**Extracellular metabolites of Prochlorococcus strains MIT9313 (LLIV) versus MIT9301 (HLII) at 10 µmol photons/m²/s**

Two Prochlorococcus strains were grown axenically in nutrient-replete seawater medium at the same low light level. MIT9313 belongs to a low-light ecotype of the deep euphotic zone, and MIT9301 to a high-light ecotype of surface waters. Spent medium was concentrated by solid-phase extraction, and targeted metabolites were quantified by triple quadrupole LC-MS in negative mode.

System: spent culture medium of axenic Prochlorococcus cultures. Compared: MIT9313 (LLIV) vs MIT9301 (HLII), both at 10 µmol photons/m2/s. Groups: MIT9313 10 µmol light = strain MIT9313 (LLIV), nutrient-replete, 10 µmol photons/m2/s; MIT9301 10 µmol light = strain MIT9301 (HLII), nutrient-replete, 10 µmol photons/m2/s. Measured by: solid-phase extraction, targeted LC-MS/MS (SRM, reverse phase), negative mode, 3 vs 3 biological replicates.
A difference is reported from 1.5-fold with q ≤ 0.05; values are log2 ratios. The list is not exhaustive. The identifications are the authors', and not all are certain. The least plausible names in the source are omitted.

Of 5 compounds compared, 3 were higher and 1 lower in “MIT9313 10 µmol light” than in “MIT9301 10 µmol light”.

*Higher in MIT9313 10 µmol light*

| name | log2 ratio |
| --- | --- |
| Pantothenic acid | +3.9 |
| 3-Methyl-2-oxobutanoic acid | +2.6 |
| Ketoleucine | +1.5 |

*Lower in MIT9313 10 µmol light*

| compound | log2 ratio |
| --- | --- |
| Thymidine | -1.2 |

Pantothenic acid, 3-methyl-2-oxobutanoic acid and ketoleucine are all higher in the MIT9313 medium. This is a coherent set, because pantoate, the precursor of pantothenate, is built from 3-methyl-2-oxobutanoate, the branch point it shares with valine synthesis. MIT9313 grown at 5 µmol photons/m²/s shows the same pattern.